## Root metabolite changes five days after rewatering droughted alfalfa (Medicago sativa) cultivar Ganon 3

Seedlings of the drought-sensitive alfalfa cultivar Ganon 3 were droughted for 7 days at 12–15% soil relative water content. Roots of plants then rewatered for 5 days were compared with roots of plants still under drought. Extracts were analysed by reverse-phase UPLC-QTOF mass spectrometry in negative ion mode.

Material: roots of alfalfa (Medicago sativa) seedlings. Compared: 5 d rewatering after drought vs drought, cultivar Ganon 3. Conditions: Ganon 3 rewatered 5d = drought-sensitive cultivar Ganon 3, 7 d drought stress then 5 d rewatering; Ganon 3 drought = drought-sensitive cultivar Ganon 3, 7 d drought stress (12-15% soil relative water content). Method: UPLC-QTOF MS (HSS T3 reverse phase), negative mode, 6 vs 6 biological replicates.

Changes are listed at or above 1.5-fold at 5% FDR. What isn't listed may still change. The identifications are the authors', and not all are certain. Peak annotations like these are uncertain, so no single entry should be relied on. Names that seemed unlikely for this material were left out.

Of 33 compounds tested, 8 were higher and 7 lower in “Ganon 3 rewatered 5d” than in “Ganon 3 drought”.

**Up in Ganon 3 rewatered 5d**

| metabolite | fold | consistent replicates |
| --- | --- | --- |
| LPE 18:0 | 12-fold | 4/4 |
| Rhamnose | 11-fold | 6/6 |
| LPC 18:0 | 9.9-fold | 4/4 |
| Aconitic acid | 8.9-fold | 6/6 |
| Pantothenic acid | 3.7-fold | 6/6 |
| Allantoic acid | 3.2-fold | 6/6 |
| Formononetin | 2.7-fold | 6/6 |
| Formononetin 7-O-glucoside-6''-O-malonate | 2-fold | 6/6 |

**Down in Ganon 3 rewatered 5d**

| metabolite | fold | consistent replicates |
| --- | --- | --- |
| LPE 18:1 | 3.7-fold | 4/4 |
| 12-OPDA | 3.3-fold | 4/4 |
| Gluconic acid | 2.9-fold | 6/6 |
| LPA 18:2 | 2.2-fold | 6/6 |
| 12,13-DiHOME | 2.2-fold | 6/6 |
| 9,10-DiHOME | 1.7-fold | 6/6 |
| Malic acid | 1.5-fold | 6/6 |

After five days of recovery, LPE 18:0, LPC 18:0, rhamnose and aconitic acid were about 9- to 12-fold higher than under drought. The oxylipins 12-OPDA, 12,13-DiHOME and 9,10-DiHOME were lower. Formononetin and its malonylated glucoside rose about two- to threefold.